# SM 41:0;O2

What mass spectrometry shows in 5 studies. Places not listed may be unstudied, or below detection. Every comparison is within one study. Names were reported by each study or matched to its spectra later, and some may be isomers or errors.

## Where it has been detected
young adult (Caenorhabditis elegans)	1 study
whole organism (Caenorhabditis elegans)	1 study
colorectal tumor (Homo sapiens)	1 study
blood serum (Homo sapiens)	1 study
blood plasma (Homo sapiens)	1 study